Glu-Ala

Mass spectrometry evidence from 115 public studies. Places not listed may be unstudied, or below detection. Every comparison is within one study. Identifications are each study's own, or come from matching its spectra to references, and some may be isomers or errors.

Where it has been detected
feces (Mus musculus)  10 studies
liver (Mus musculus)  7 studies
feces (Homo sapiens)  6 studies
blood serum (Mus musculus)  5 studies
cecal contents (Mus musculus)  3 studies
colon contents (Mus musculus)  3 studies
rumen fluid (Bos taurus)  2 studies
liver (Eleutheronema tetradactylum)  2 studies
blood serum (Homo sapiens)  2 studies
saliva (Homo sapiens)  2 studies
intestinal contents (Larimichthys crocea)  2 studies
colon (Mus musculus)  2 studies
blood plasma (Mus musculus)  2 studies
intestinal contents (Acrossocheilus fasciatus)  1 study
whole body (Anopheles coluzzii with Plasmodium falciparum)  1 study
hemolymph (Apis mellifera)  1 study
liver (Aquarana catesbeiana)  1 study
fruiting body (Auricularia heimuer)  1 study
cultured cells (Bacillus siamensis)  1 study
midgut (Bombyx mori)  1 study
rumen fluid (Bos grunniens)  1 study
jejunum (Bos grunniens)  1 study
jejunum (Bos grunniens with Escherichia coli)  1 study
jejunum (Bos grunniens with Escherichia coli with Pediococcus pentosaceus)  1 study
jejunal contents (Bos taurus)  1 study
inflorescence (Cannabis sativa)  1 study
skeletal muscle (Capra hircus)  1 study
rumen fluid (Capra hircus)  1 study
cultured cells (Chlorella)  1 study
root (Cucurbita pepo)  1 study
hindgut (Cyprinus carpio)  1 study
hindgut (Cyprinus carpio with Aeromonas hydrophila)  1 study
head (Drosophila melanogaster)  1 study
gut (Eisenia fetida)  1 study
intestine (Eleutheronema tetradactylum)  1 study
biofilm (Enterococcus faecalis)  1 study
hepatopancreas (Eriocheir sinensis)  1 study
lung (Gallus gallus)  1 study
lung (Gallus gallus with Avian orthoavulavirus 1)  1 study
cecal contents (Gallus gallus)  1 study
jejunal contents (Gallus gallus)  1 study
tuber (Gastrodia elata with Heyndrickxia coagulans)  1 study
leaf (Ginkgo biloba)  1 study
root (Glycine max)  1 study
seed (Glycine max)  1 study
stem (Glycine max)  1 study
stomach (Homo sapiens)  1 study
colon (Homo sapiens)  1 study
left atrial appendage (Homo sapiens)  1 study
A549 cells (Homo sapiens)  1 study
A549 cells (Homo sapiens with Alphainfluenzavirus influenzae)  1 study
semen (Homo sapiens)  1 study
H9 embryonic stem cells (Homo sapiens)  1 study
promastigotes (Leishmania donovani)  1 study
anterior insular cortex (Macaca fascicularis)  1 study
parietal cortex (Macaca fascicularis)  1 study
primary visual cortex (Macaca fascicularis)  1 study
intestinal contents (Micropterus salmoides)  1 study
cerebral cortex (Mus musculus)  1 study
intestinal contents (Mus musculus)  1 study
lung (Mus musculus)  1 study
4T1 tumor (Mus musculus)  1 study
brain (Mus musculus)  1 study
kidney (Mus musculus)  1 study
heart (Mus musculus)  1 study
longissimus dorsi muscle (Ovis aries)  1 study
colonic contents (Ovis aries)  1 study
rhizome (Paris polyphylla)  1 study
blood serum (Rattus norvegicus)  1 study
colon (Rattus norvegicus)  1 study
cecal contents (Rattus norvegicus)  1 study
INS-1 cells (Rattus norvegicus)  1 study
feces (Rattus norvegicus)  1 study
CTX TNA2 cells (Rattus norvegicus)  1 study
cultured cells (Salmonella enterica)  1 study
intestinal contents (Siniperca chuatsi)  1 study
leaf (Solanum tuberosum)  1 study
leaf (Solanum tuberosum with Phytophthora infestans)  1 study
cultured cells (Streptomyces ambofaciens)  1 study
cultured cells (Streptomyces clavuligerus)  1 study
endometrium (Sus scrofa)  1 study
colon contents (Sus scrofa)  1 study
feces (Trachemys scripta elegans)  1 study
seed (Vicia faba)  1 study
fermented mung bean sour liquid (microbial community with Vigna radiata)  1 study
lake water (microbial community)  1 study

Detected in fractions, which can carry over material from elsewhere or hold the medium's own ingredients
cell suspension culture, soluble fraction (Arabidopsis thaliana)  1 study
cultured cells, culture medium (Enterococcus faecium)  1 study
Caco-2 cells, culture medium (Homo sapiens)  1 study
hepatocytes, culture medium (Homo sapiens)  1 study
cultured cells, culture medium (Saccharomyces cerevisiae)  1 study

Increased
human feces; inflammatory bowel disease vs healthy controls: 8-fold (n=43)
mung bean sour liquid, a traditionally fermented food; 6 h vs 1 h of fermentation: 3.1-fold (n=6)
mung bean sour liquid, a traditionally fermented food; 12 h vs 1 h of fermentation: 3.4-fold (n=6)
mung bean sour liquid, a traditionally fermented food; 24 h vs 1 h of fermentation: 4.1-fold (n=6)
intestinal contents of largemouth bass (Micropterus salmoides); high-fat diet vs control diet: 2.1-fold (n=6)
planktonic microbiome from Lake Taihu surface water collected on 0.7 µm glass-fibre filters; noon (12:00) vs night (2:00) sampling: 3.3-fold (n=4)
phytoplankton from Lake Taihu surface water collected with a 20 µm net; noon (12:00) vs night (2:00) sampling: 2.3-fold (n=4)
leaves of potato (Solanum tuberosum) plantlets; P. infestans 96 hpi vs before inoculation, susceptible cultivar Favorita: 5.4-fold (n=6)
leaves of potato (Solanum tuberosum) plantlets; P. infestans 96 hpi vs before inoculation, resistant cultivar Ziyun No.1: 2-fold (n=6)
developing seeds of Vicia faba; 45 vs 30 days after anthesis, grain cultivar QiDou No.2: 2-fold (n=6)
developing seeds of Vicia faba; 45 vs 30 days after anthesis, vegetable cultivar TongCanXian No.7: 7.6-fold (n=6)

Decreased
blood serum of male mice on a 60% high-fat diet; ApcMin/+ vs wild type, both on a high-fat diet: 1.7-fold (n=6)
left colon tissue from colorectal cancer patients; left-sided tubular adenocarcinoma vs matched normal colon: 2.3-fold (n=10)
intestinal contents of largemouth bass (Micropterus salmoides); dietary Cetobacterium somerae LY-01 vs none, both on a high-fat diet: 2-fold (n=6)